# Serum fatty acids and lysophospholipids in the immune tolerant phase of chronic hepatitis B versus healthy adults

Chronic hepatitis B virus infection passes through clinical phases defined by HBeAg status, viral DNA load and the liver enzyme ALT. In the immune tolerant phase, patients are HBeAg-positive with high viral replication but normal ALT, meaning little active liver inflammation. Serum from untreated patients in this phase was compared with serum from healthy adults using a targeted negative-mode lipid panel.

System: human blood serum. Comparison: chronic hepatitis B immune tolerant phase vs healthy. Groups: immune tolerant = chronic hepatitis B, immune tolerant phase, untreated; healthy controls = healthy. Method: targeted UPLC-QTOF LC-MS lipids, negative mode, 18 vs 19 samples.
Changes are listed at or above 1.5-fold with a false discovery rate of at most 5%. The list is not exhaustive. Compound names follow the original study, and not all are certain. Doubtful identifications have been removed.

Of 38 compounds tested, none was higher and 4 lower in “immune tolerant” than in “healthy controls”.

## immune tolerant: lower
LPC 14:0 — 2.2×, q=7e-06
LPC 18:3 — 1.7×, q=0.0002
LPE 20:3 — 1.7×, q=0.001
LPC 15:0 — 1.6×, q=3e-05

All four lipids that passed the test were lower in patients, and all of them are lysophospholipids, mostly lysophosphatidylcholines with 14:0, odd-chain 15:0 or 18:3 acyl chains. The differences are moderate, at roughly 1.6- to 2.2-fold.